**PC O-36:2**

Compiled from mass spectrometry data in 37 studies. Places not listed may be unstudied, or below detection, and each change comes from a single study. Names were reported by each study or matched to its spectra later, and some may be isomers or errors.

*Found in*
• blood serum (Homo sapiens) [5 studies]
• blood plasma (Homo sapiens) [4 studies]
• heart (Mus musculus) [3 studies]
• blood plasma (Macaca mulatta with Plasmodium knowlesi) [2 studies]
• young adult (Caenorhabditis elegans) [1 study]
• CHO-K1 GS cells (Cricetulus griseus) [1 study]
• CHO-K1 cells (Cricetulus griseus) [1 study]
• CHO-S cells (Cricetulus griseus) [1 study]
• CHO DG44 cells (Cricetulus griseus) [1 study]
• CHO-DXB11 cells (Cricetulus griseus) [1 study]
• Huh7 cells (Homo sapiens) [1 study]
• skeletal muscle (Homo sapiens) [1 study]
• heart left ventricle (Homo sapiens) [1 study]
• neuroblastoma PDX-derived organoid cells (Homo sapiens) [1 study]
• HEK293 cells (Homo sapiens) [1 study]
• esophageal squamous cell carcinoma cells (Homo sapiens) [1 study]
• corpus callosum (Homo sapiens) [1 study]
• monocyte-derived macrophages (Homo sapiens with Mycobacterium tuberculosis) [1 study]
• blood plasma (Macaca fascicularis with Plasmodium knowlesi) [1 study]
• bone marrow plasma (Macaca fascicularis with Plasmodium knowlesi) [1 study]
• bone marrow plasma (Macaca mulatta with Plasmodium knowlesi) [1 study]
• gastrocnemius muscle (Mus musculus) [1 study]
• C2C12 cells (Mus musculus) [1 study]
• CD8-positive T cells (Mus musculus) [1 study]
• liver (Mus musculus with Salmonella enterica) [1 study]
• brown adipose tissue (Mus musculus) [1 study]
• blood plasma (Mus musculus) [1 study]
• brain (Mus musculus) [1 study]
• testis (Mus musculus) [1 study]
• cerebral cortex (Mus musculus) [1 study]
• colon contents (Mus musculus) [1 study]
• colon contents (Mus musculus with Trichinella spiralis) [1 study]
• alveolar macrophages (Mus musculus) [1 study]
• ovary (Mytilus edulis) [1 study]
• testis (Mytilus edulis) [1 study]
• blood plasma (Rattus norvegicus) [1 study]

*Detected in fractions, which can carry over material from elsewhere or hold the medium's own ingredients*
• bone marrow, blood plasma (Macaca mulatta with Plasmodium knowlesi) [1 study]

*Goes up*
• 48 h activation vs naive (0 h) — splenic CD8+ T cells from 8-week-old C57BL/6J mice, cultured in vitro — 5.9x (n=3)
• 96 h after activation vs naive (0 h) — splenic CD8+ T cells from 8-week-old C57BL/6J mice, cultured in vitro — 20x (n=3)

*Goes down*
• high-MUFA diet vs low-fat diet, both under cold exposure with calorie restriction — interscapular brown adipose tissue of mice — 2.4x (n=5)